## TG 54:8

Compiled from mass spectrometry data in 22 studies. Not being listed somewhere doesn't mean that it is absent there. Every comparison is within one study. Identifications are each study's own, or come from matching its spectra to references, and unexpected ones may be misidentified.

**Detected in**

- blood plasma (Homo sapiens); 4 studies
- seedling (Arabidopsis thaliana); 1 study
- young adult (Caenorhabditis elegans); 1 study
- cultured cells (Chaetoceros tenuissimus); 1 study
- seed (Chenopodium album); 1 study
- seed (Chenopodium formosanum); 1 study
- seed (Chenopodium quinoa); 1 study
- blood plasma (Gadus morhua); 1 study
- blood (Homo sapiens); 1 study
- Huh7 cells (Homo sapiens); 1 study
- heart left ventricle (Homo sapiens); 1 study
- breast cancer cell lines (Homo sapiens); 1 study
- breast milk (Homo sapiens); 1 study
- esophageal squamous cell carcinoma cells (Homo sapiens); 1 study
- blood serum (Homo sapiens); 1 study
- OVCAR-8 cells (Homo sapiens); 1 study
- monocyte-derived macrophages (Homo sapiens with Mycobacterium tuberculosis); 1 study
- heart (Mus musculus); 1 study
- blood plasma (Mus musculus); 1 study
- brown adipose tissue (Mus musculus); 1 study
- liver (Mus musculus); 1 study
- leaf (Solanum lycopersicum); 1 study
- ocean water column (microbial community); 1 study

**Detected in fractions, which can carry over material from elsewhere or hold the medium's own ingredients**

- liver, microsomes (Gadus morhua); 1 study

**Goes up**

- Taz knockout vs wild type, both on control chow [heart of mice]: 4.3x (n=6)
- 200 mM NaCl (24 h) vs no NaCl, wild type [whole 11-day-old Arabidopsis thaliana seedlings grown on agar plates]: 1.6x (n=5)
- ahp2,3,5 triple mutant vs wild type, both 200 mM NaCl for 24 h [whole 11-day-old Arabidopsis thaliana seedlings grown on agar plates]: 1.6x (n=5)
- arr1,10,12 triple mutant vs wild type, both 200 mM NaCl for 24 h [whole 11-day-old Arabidopsis thaliana seedlings grown on agar plates]: 1.8x (n=5)

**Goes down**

- ob/ob vs wild type, both on high-fat diet [blood plasma of male C57BL/6J background mice]: 3.5x (n=9)
- MMD re-expression vs empty vector, both in MMD knockout [human OVCAR-8 ovarian carcinoma cells]: 2.2x (n=3)
- MMD overexpression vs empty vector, both with non-targeting sgRNA [human OVCAR-8 ovarian carcinoma cells]: 1.9x (n=3)